**Fecal metabolites in lung-irradiated mice given non-absorbable antibiotics versus saline (negative-mode LC-MS)**

Mice received total lung irradiation. One day later they were given saline gavage, either alone or with the poorly absorbed antibiotics neomycin and polymyxin B in their drinking water, and this continued for 14 days. Because these antibiotics stay largely in the gut lumen, they deplete intestinal bacteria with little systemic exposure. Feces were then profiled by untargeted LC-MS in negative ion mode.

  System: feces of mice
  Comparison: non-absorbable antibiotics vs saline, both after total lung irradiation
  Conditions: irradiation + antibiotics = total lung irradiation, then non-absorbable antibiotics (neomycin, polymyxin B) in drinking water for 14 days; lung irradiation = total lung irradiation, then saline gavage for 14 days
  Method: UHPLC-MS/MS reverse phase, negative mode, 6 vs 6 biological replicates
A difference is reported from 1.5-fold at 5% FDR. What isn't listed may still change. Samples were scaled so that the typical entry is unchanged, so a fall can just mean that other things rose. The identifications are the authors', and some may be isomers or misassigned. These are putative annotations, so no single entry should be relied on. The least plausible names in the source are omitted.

Of 115 compounds tested, 13 were higher and 22 lower in “irradiation + antibiotics” than in “lung irradiation”.

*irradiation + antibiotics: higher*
  Gondoic acid; 5.9-fold, 6/6 agree, q=0.003
  Taurine; 4.7-fold, 6/6 agree, q=0.0009
  Citric acid; 3.8-fold, 6/6 agree, q=0.005
  Threonic acid; 3.8-fold, 6/6 agree, q=3e-05
  Aspartic acid; 3-fold, 6/6 agree, q=0.0008
  ADP; 3-fold, 6/6 agree, q=0.002
  Adrenic acid; 2.8-fold, 6/6 agree, q=0.006
  Daidzein; 2.7-fold, 6/6 agree, q=0.01
  2-Isopropylmalic acid; 2.4-fold, 6/6 agree, q=0.03
  Malic acid; 2.3-fold, 6/6 agree, q=0.0004
  UMP; 2.3-fold, 6/6 agree, q=0.03
  Pimelic acid; 2.1-fold, 6/6 agree, q=0.02
  CMP; 2.1-fold, 5/6 agree, q=0.04

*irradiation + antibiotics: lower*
  Taurochenodeoxycholic acid; 12-fold, 5/6 agree, q=0.01
  2-Oxoglutaric acid; 10-fold, 6/6 agree, q=0.005
  Chenodeoxycholic acid; 7.2-fold, 6/6 agree, q=0.0001
  2-Oxo-4-methylthiobutanoic acid; 6.9-fold, 6/6 agree, q=0.007
  Ketoleucine; 6.8-fold, 6/6 agree, q=0.003
  Deoxycholic acid; 4.2-fold, 6/6 agree, q=0.02
  3-Methyl-2-oxobutanoic acid; 4-fold, 6/6 agree, q=0.01
  2-Hydroxycaproic acid; 3.5-fold, 6/6 agree, q=0.01
  4-Hydroxyphenylpyruvic acid; 3.3-fold, 6/6 agree, q=0.01
  Hydrocinnamic acid; 2.6-fold, 6/6 agree, q=0.01
  Phenylpyruvic acid; 2.6-fold, 6/6 agree, q=0.02
  2-Hydroxy-3-methylbutyric acid; 2.5-fold, 6/6 agree, q=0.01
  3-Hydroxymyristic acid; 2.4-fold, 6/6 agree, q=0.003
  Equol; 2.3-fold, 6/6 agree, q=0.003
  2-Hydroxyglutaric acid; 2.1-fold, 6/6 agree, q=0.03
  3-Aminoisobutyric acid; 2-fold, 6/6 agree, q=0.03
  N-Acetylaspartic acid; 1.9-fold, 6/6 agree, q=0.006
  N-Acetylornithine; 1.9-fold, 6/6 agree, q=0.003
  Cholic acid; 1.9-fold, 6/6 agree, q=0.04
  N-Acetylglutamic acid; 1.9-fold, 6/6 agree, q=0.01
  Citrulline; 1.8-fold, 6/6 agree, q=0.02
  N-Acetylneuraminic acid; 1.7-fold, 6/6 agree, q=0.006

Several products of bacterial amino-acid metabolism are lower with antibiotics. These include the branched-chain keto acids ketoleucine and 3-methyl-2-oxobutanoic acid, and phenylpyruvic and hydrocinnamic acid. Equol, which bacteria make from dietary daidzein, is also lower, and daidzein itself is higher. Deoxycholic acid, a secondary bile acid formed by gut bacteria, is also lower, while free taurine is higher.